Metabolite changes in mouse MPC-5 podocytes lacking Pgk1 (positive-mode reverse-phase LC-MS)

MPC-5 is a conditionally immortalized mouse podocyte line, a model of the specialized glomerular cells that form the kidney filtration barrier. PGK1 (phosphoglycerate kinase 1) carries out the first ATP-generating step of glycolysis, converting 1,3-bisphosphoglycerate to 3-phosphoglycerate. 3-Phosphoglycerate is also the starting point for de novo serine synthesis. Cells with Pgk1 knocked out were compared with unmodified cells cultured the same way.

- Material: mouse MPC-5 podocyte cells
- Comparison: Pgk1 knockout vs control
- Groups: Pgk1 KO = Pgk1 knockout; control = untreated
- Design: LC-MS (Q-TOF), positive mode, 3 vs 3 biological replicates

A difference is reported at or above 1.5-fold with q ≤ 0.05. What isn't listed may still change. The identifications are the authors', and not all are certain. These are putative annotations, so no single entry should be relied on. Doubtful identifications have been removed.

Of 54 compounds tested, 3 were higher and 3 lower in “Pgk1 KO” than in “control”.

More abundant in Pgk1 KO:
CAR 8:0: 6.1-fold; CAR 4:0: 4.9-fold; CAR 14:0: 3.1-fold.

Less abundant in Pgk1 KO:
Phe-Ala: 10-fold; Guanosine: 3.1-fold; Ribose 5-phosphate: 2.4-fold.

Acylcarnitines of several chain lengths (C4, C8 and C14) are higher in the knockout cells. This could reflect greater reliance on fatty acid handling when glycolytic flux is impaired. Guanosine and ribose 5-phosphate, both tied to nucleotide and pentose phosphate metabolism, are lower. The replicates are repeat cultures of one cell line rather than independent individuals, so some differences may reflect line or culture variation rather than loss of PGK1 alone.